Taxifolin

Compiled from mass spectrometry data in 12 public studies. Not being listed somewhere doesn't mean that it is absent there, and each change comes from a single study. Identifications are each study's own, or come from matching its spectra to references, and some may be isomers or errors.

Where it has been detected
  grain (Oryza sativa); 2 studies
  flower (Camellia lanceoleosa); 1 study
  seed coat (Camellia lanceoleosa); 1 study
  leaf (Ginkgo biloba); 1 study
  leaf (Kandelia obovata); 1 study
  root (Prunus mume with Prunus persica); 1 study
  root (Prunus mume); 1 study
  callus (Rhododendron bailiense); 1 study
  bark (Salix integra); 1 study
  bark (Salix miyabeana); 1 study
  flower (Salix songarica); 1 study
  leaf (Salix songarica); 1 study
  bark (Salix × jiangsuensis); 1 study
  leaf (Vitis vinifera); 1 study
  cane (Vitis vinifera); 1 study

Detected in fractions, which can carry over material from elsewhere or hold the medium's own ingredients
  cultured cells, culture medium (Saccharomyces cerevisiae); 1 study

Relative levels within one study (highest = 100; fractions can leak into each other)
  Camellia lanceoleosa: seed coat 100, flower 16, leaf 6, stem 1, down to seed kernel 1

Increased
  mature unmilled grains of Asian rice (Oryza sativa) varieties; black rice varieties vs brown rice varieties: 340× (n=4)
  mature unmilled grains of Asian rice (Oryza sativa) varieties; red rice varieties vs brown rice varieties: 63× (n=4)
  mature unmilled grains of Asian rice (Oryza sativa) varieties; black rice varieties vs red rice varieties: 4.1× (n=24)

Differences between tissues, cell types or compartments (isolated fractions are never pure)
  Camellia lanceoleosa; flower vs leaf: 3.1× higher (n=3)
  Camellia lanceoleosa; root vs leaf: 5.8× lower (n=3)
  Camellia lanceoleosa; seed kernel vs seed coat: 770× lower (n=3)
  Camellia lanceoleosa; stem vs leaf: 4× lower (n=3)